# PS 16:1_16:1

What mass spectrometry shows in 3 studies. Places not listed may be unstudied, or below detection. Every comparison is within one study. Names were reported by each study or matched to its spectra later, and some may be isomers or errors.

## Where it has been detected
cultured cells (Candida albicans): 1 study
saliva (Homo sapiens): 1 study

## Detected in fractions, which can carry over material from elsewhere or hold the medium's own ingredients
flight muscle, mitochondria (Drosophila melanogaster): 1 study

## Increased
muscle PSS overexpression vs driver control [mitochondria isolated from flight muscle of adult Drosophila melanogaster (5 days post-eclosion)]: 6.7x (n=3)